Title: Mouse liver polar metabolites across etomidate doses (negative-mode HILIC LC-MS)

Mice were given graded doses of etomidate, an imidazole intravenous anaesthetic that enhances GABA-A receptor signalling and has reported rewarding effects. The doses ranged from low and high doses used in a conditioned place preference paradigm up to a lethal dose, and control mice received none. Polar metabolites in the right liver lobe were profiled by untargeted HILIC LC-MS in negative ion mode.

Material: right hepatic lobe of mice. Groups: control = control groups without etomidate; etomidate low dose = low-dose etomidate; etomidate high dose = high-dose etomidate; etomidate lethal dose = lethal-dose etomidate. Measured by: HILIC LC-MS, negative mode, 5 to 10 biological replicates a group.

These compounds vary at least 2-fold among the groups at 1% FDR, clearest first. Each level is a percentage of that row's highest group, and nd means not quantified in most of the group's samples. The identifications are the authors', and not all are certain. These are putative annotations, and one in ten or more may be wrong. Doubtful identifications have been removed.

p-Cresol sulfate: control = 3, etomidate low dose = 1, etomidate high dose = 2, etomidate lethal dose = 100; UDP-glucuronic acid: control = 41, etomidate low dose = 71, etomidate high dose = 100, etomidate lethal dose = 2; Threonic acid: control = 40, etomidate low dose = 31, etomidate high dose = 20, etomidate lethal dose = 100; Pantothenic acid: control = 31, etomidate low dose = 21, etomidate high dose = 20, etomidate lethal dose = 100; Caprylic acid: control = 21, etomidate low dose = 15, etomidate high dose = 13, etomidate lethal dose = 100; Ribose: control = 44, etomidate low dose = 49, etomidate high dose = 27, etomidate lethal dose = 100; Capric acid: control = 27, etomidate low dose = 19, etomidate high dose = 17, etomidate lethal dose = 100; Glyceric acid: control = 43, etomidate low dose = 47, etomidate high dose = 19, etomidate lethal dose = 100; Ala-Val: control = 35, etomidate low dose = 35, etomidate high dose = 18, etomidate lethal dose = 100; Leu-Ile: control = 34, etomidate low dose = 27, etomidate high dose = 21, etomidate lethal dose = 100; N6-Acetyllysine: control = 72, etomidate low dose = 58, etomidate high dose = 30, etomidate lethal dose = 100; Phenol sulfate: control = 36, etomidate low dose = 35, etomidate high dose = 31, etomidate lethal dose = 100; Glucuronic acid: control = 100, etomidate low dose = 95, etomidate high dose = 85, etomidate lethal dose = 33; Xanthine: control = 55, etomidate low dose = 56, etomidate high dose = 33, etomidate lethal dose = 100; 1-Methylinosine: control = 49, etomidate low dose = 54, etomidate high dose = 30, etomidate lethal dose = 100; Ala-Ile: control = 44, etomidate low dose = 55, etomidate high dose = 34, etomidate lethal dose = 100; PE 16:0_16:1: control = 31, etomidate low dose = 46, etomidate high dose = 100, etomidate lethal dose = 26; GDP-mannose: control = 31, etomidate low dose = 43, etomidate high dose = 32, etomidate lethal dose = 100; Deoxyinosine: control = 91, etomidate low dose = 60, etomidate high dose = 39, etomidate lethal dose = 100; Cholesterol sulfate: control = 69, etomidate low dose = 94, etomidate high dose = 100, etomidate lethal dose = 37.

Most of the varying compounds peak in the lethal-dose group. That group also has the lowest levels of UDP-glucuronic acid and glucuronic acid, alongside the highest levels of sulfate conjugates such as p-cresol sulfate and phenol sulfate, which points to heavy use of the liver's conjugation pathways. Lethal-dose animals were sampled around the time of death, so agonal changes may contribute.